Leaf flavonoids of Ficus deltoidea var. bilobata versus var. deltoidea from Kuala Terengganu

Ficus deltoidea is a Malaysian medicinal plant with seven varieties whose strong leaf heterophylly makes identification difficult. Leaves of var. bilobata and var. deltoidea from Kuala Terengganu were extracted in aqueous methanol and profiled by UHPLC-TOF mass spectrometry. The authors place both varieties in the same broad flavonoid chemotype.

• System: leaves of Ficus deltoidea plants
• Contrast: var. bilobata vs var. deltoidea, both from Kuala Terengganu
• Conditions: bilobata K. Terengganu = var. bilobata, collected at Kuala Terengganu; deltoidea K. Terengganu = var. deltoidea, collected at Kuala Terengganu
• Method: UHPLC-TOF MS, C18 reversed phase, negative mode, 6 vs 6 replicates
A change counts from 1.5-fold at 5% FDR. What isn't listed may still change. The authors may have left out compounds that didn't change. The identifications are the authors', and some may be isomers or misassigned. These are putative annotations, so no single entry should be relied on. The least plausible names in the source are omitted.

Of 12 compounds compared, 4 were higher and 7 lower in “bilobata K. Terengganu” than in “deltoidea K. Terengganu”.

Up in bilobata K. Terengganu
Isovitexin 2''-O-rhamnoside: 6.1x, 6/6 agree; Orientin 2''-O-rhamnoside: 4.3x, 6/6 agree; Vitexin: 3.6x, 6/6 agree; Isovitexin: 2.9x, 6/6 agree.

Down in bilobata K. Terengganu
Rhoifolin: 410x, 6/6 agree; Schaftoside: 260x, 6/6 agree; Vicenin III: 27x, 6/6 agree; Isoschaftoside: 26x, 6/6 agree; 6-C-Xylopyranosyl-8-C-arabinopyranosylapigenin: 24x, 6/6 agree; Apigenin 6,8-di-C-arabinoside: 14x, 6/6 agree; 6-C-Arabinopyranosyl-8-C-xylopyranosylapigenin: 9.9x, 6/6 agree.

Even within one chemotype, var. deltoidea stands out for much higher rhoifolin, schaftoside and other apigenin di-C-glycosides. Var. bilobata is richer in vitexin, isovitexin, isovitexin 2''-O-rhamnoside and orientin 2''-O-rhamnoside.